## MLCL 54:4

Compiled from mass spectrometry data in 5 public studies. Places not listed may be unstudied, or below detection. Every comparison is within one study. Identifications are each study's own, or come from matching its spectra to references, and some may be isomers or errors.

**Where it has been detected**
• heart left ventricle (Homo sapiens)  1 study
• skin fibroblasts (Homo sapiens)  1 study
• gastrocnemius muscle (Mus musculus)  1 study
• heart (Mus musculus)  1 study
• brown adipose tissue (Mus musculus)  1 study
• RAW264.7 cells (Mus musculus)  1 study

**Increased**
• heart of mice | Taz knockout vs wild type, both on control chow | 7.8-fold (n=6)
• human skin fibroblasts | Barth syndrome (tafazzin-deficient) vs control fibroblasts | 2.2-fold (n=3)